== Cortisol ==

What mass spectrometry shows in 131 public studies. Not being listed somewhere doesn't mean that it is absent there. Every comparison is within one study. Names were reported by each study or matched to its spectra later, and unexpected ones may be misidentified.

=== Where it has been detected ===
- blood serum (Homo sapiens): 49 studies
- blood plasma (Homo sapiens): 39 studies
- urine (Homo sapiens): 5 studies
- blood plasma (Bos taurus): 3 studies
- blood serum (Sus scrofa): 3 studies
- blood serum (Bos taurus): 2 studies
- blood serum (Capra hircus): 2 studies
- saliva (Homo sapiens): 2 studies
- liver (Oncorhynchus mykiss): 2 studies
- blood serum (Ovis aries): 2 studies
- blood plasma (Sus scrofa): 2 studies
- intestinal contents (Acrossocheilus fasciatus): 1 study
- blood plasma (Canis lupus familiaris): 1 study
- brain (Eleutheronema tetradactylum): 1 study
- blood plasma (Equus caballus): 1 study
- blood serum (Felis catus): 1 study
- carotid atherosclerotic plaque (Homo sapiens): 1 study
- blood (Homo sapiens): 1 study
- dried blood spot (Homo sapiens): 1 study
- cerebrospinal fluid (Homo sapiens): 1 study
- platelets (Homo sapiens): 1 study
- vitreous humor (Homo sapiens): 1 study
- sputum (Homo sapiens): 1 study
- uterine fluid (Homo sapiens): 1 study
- colorectum (Homo sapiens): 1 study
- pancreas (Homo sapiens): 1 study
- synovial fluid (Homo sapiens): 1 study
- blood plasma (Mus musculus): 1 study
- blood serum (Oreochromis niloticus): 1 study
- abdominal aorta (Oryctolagus cuniculus): 1 study
- blood plasma (Ovis aries): 1 study
- liver (Silurus meridionalis): 1 study
- heart (Sus scrofa): 1 study

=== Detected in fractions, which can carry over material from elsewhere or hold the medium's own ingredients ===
- urine, extracellular vesicles (Homo sapiens): 1 study

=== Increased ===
- Nitroproston vs saline vehicle, 8 min after i.v. injection — blood plasma of Chinchilla rabbits — 2.6x (n=6)
- Nitroproston vs saline vehicle, 18 min after i.v. injection — blood plasma of Chinchilla rabbits — 6.7x (n=6)
- Nitroproston vs saline vehicle, 24 min after i.v. injection — blood plasma of Chinchilla rabbits — 6.8x (n=6)
- Nitroproston vs saline vehicle, 60 min after i.v. injection — blood plasma of Chinchilla rabbits — 44x (n=6)
- traumatic intracerebral hemorrhage vs controls — human blood serum — 1.7x (n=10)
- 180 days old vs 120 days old — blood serum of female Jining Grey goats — 3.7x (n=6)

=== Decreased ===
- chronic kidney disease vs healthy — human urine — 7.5x (n=9)